FA 18:2;O

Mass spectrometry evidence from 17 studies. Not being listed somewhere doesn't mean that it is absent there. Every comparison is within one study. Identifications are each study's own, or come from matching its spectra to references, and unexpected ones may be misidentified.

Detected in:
feces (Homo sapiens) | 2 studies
blood plasma (Homo sapiens) | 2 studies
feces (Mus musculus) | 2 studies
rumen fluid (Bos grunniens) | 1 study
fruit (Fragaria x ananassa) | 1 study
heart left ventricle (Homo sapiens) | 1 study
786-O xenograft tumor (Homo sapiens with Mus musculus) | 1 study
root (Medicago sativa) | 1 study
colon contents (Mus musculus) | 1 study
intestine (Mus musculus) | 1 study
heart (Mus musculus) | 1 study
gut contents (Mus musculus) | 1 study
brown adipose tissue (Mus musculus) | 1 study
leaf (Nicotiana tabacum) | 1 study

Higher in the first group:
cv. Zhaodong vs cv. Blue Moon, October (5 °C soil), in roots of field-grown Medicago sativa (alfalfa) on saline-alkali soil: 2.4× (n=4)

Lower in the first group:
October (5 °C soil, cold acclimation) vs September (20 °C soil), cv. Blue Moon, in roots of field-grown Medicago sativa (alfalfa) on saline-alkali soil: 6× (n=4)
cv. Zhaodong vs cv. Blue Moon, September (20 °C soil), in roots of field-grown Medicago sativa (alfalfa) on saline-alkali soil: 2× (n=4)